Title: Metabolites in Saccharomyces cerevisiae F23 supernatant after growth in Weissella confusa-conditioned medium (LC-MS, negative mode)

YPDM was first fermented by the lactic acid bacterium Weissella confusa AR1038, and the bacteria were removed by sterile filtration. Yeast strain F23 was then grown in this conditioned medium, and the cell-free supernatant was profiled by untargeted LC-MS.

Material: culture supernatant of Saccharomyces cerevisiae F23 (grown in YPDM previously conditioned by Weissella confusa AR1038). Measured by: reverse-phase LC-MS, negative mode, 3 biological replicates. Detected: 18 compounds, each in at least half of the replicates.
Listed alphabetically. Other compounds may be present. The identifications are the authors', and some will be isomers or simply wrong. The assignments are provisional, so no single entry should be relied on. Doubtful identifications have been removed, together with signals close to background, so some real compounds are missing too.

2-Hydroxyisocaproic acid; Citric acid; Glutamic acid; Gly-Leu; Histidine; Hydroxyphenyllactic acid; Lactic acid; Malic acid; Methionine; N-Acetylornithine; Oleic acid; Pantothenic acid; Phenyllactic acid; Pyroglutamic acid; Tryptophan; Tyrosine; Uridine; Xanthine.

The detected compounds include amino acids, organic acids such as lactic, malic and citric acid, and the aromatic lactic acids phenyllactic and hydroxyphenyllactic acid, which lactic acid bacteria commonly produce.